Positive-mode metabolites of Agaricus bisporus compost at the end of spawn run

Compost colonized by Agaricus bisporus strain A15 was collected at the end of the tunnel spawn run, the point at which mycelium has grown through the substrate and before a nutrient supplement is applied. The compost contains fungal mycelium, bacteria and residues of straw and manure, so the metabolites reflect the whole community. Extracts were analysed by untargeted reversed-phase liquid chromatography–mass spectrometry in positive ion mode.

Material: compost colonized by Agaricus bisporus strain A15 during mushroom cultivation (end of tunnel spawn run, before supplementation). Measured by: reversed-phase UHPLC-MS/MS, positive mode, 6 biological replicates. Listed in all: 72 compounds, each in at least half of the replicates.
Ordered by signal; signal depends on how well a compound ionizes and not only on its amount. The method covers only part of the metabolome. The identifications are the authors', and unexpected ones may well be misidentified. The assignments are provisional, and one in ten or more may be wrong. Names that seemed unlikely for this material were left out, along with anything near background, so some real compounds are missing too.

Proline
Phenylalanine
Betaine
Adenosine
Glutamine
Choline
Glutamic acid
Trehalose
Leu-Pro
Thymine
Ala-Ile
Leucine
Val-Pro
Thr-Leu
MG 18:1
Uracil
Guanosine
Inositol
Ala-Gln
Threonine
Glu-Gln
Arginine
Ala-Pro
Tryptophan
Gly-Pro
Gly-Leu
Ala-Val
Asp-Phe
Methionine sulfoxide
GABA
Gluconolactone
Cytosine
Gly-Phe
3-Methyl-2-oxobutanoic acid
Indole
gamma-Glu-Tyr
MG 16:0
gamma-Glu-Leu
Deoxyadenosine
Ala-Leu
Tyrosine
Pipecolic acid
N-Acetylornithine
Picolinic acid
N-Acetylglutamic acid
Phosphocholine
Ala-Trp
Deoxyguanosine
Asparagine
Sphinganine
Saccharopine
Ala-Tyr
Phytosphingosine
Gly-Val
Serine
Cystine
gamma-Glu-Glu
Citrulline
Phe-Pro
Lysine
Cystathionine
Fructose 6-phosphate
Histidine
Ergosterol peroxide
Ornithine
UMP
LPE 16:0
UDP
6-Phosphogluconic acid
Phe-Phe
Cys-Gly
PC 18:2_18:2

Free amino acids dominate the upper ranks, led by proline and phenylalanine, alongside the osmolyte betaine and many short dipeptides such as Leu-Pro and Ala-Ile, consistent with active protein turnover in a decomposing substrate. Trehalose and the fungal sterol derivative ergosterol peroxide are detected, pointing to the mycelium's contribution. Annotations come from an untargeted library match, so isomeric dipeptides may be assigned imprecisely. The six replicates were divided from one pooled compost sample, so they reflect analytical and subsampling variation rather than independent biological variation.